**Uridylyl-(3'-5')-adenosine**

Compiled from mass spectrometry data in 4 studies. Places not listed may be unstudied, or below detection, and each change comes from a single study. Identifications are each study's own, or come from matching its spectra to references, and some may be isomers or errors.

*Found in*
cecal contents (Mus musculus); 1 study
placenta (Mus musculus); 1 study
fetal serum (Mus musculus); 1 study
liver (Mus musculus); 1 study
cecal content (Rattus norvegicus); 1 study